# Medicagenic acid hexoside

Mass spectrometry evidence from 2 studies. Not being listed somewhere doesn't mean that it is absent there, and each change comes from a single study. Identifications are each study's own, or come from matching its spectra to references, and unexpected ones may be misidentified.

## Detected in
root (Medicago sativa)	1 study
leaf (Medicago sativa)	1 study

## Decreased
cv. Zhaodong vs cv. Blue Moon, September (20 °C soil) [roots of field-grown Medicago sativa (alfalfa) on saline-alkali soil]: 3.2-fold (n=4)